## Metabolites detected in commercial Merlot wines from Rio Grande do Sul, Brazil (positive-mode LC-MS)

This profile comes from commercial Merlot wines (Vitis vinifera) produced in the Campanha and Serra Gaúcha regions of Rio Grande do Sul, Brazil. The wines were injected directly into reverse-phase UHPLC–QTOF mass spectrometry in positive ionization mode. Annotations were based on authentic standards and spectral library comparisons.

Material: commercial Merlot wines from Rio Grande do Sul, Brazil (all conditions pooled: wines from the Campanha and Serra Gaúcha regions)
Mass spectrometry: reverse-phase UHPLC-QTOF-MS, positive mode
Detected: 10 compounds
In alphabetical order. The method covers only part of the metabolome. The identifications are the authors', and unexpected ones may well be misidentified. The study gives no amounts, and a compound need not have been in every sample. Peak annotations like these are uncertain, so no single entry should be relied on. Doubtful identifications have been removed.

Choline
Malvidin 3-(6''-p-coumaroylglucoside)
Malvidin 3-(6-acetylglucoside)
Myricetin
Peonidin 3-glucoside
Petunidin 3-glucoside
Phenylalanine
Procyanidin B1
Quercetin
Quercetin 3-O-glucuronide

Anthocyanins, the pigments of red wine, are well represented. Besides peonidin and petunidin 3-glucosides, malvidin is present as its acetyl and p-coumaroyl glucoside esters, typical of Vitis vinifera grapes. Choline and the flavonols myricetin and quercetin are also annotated.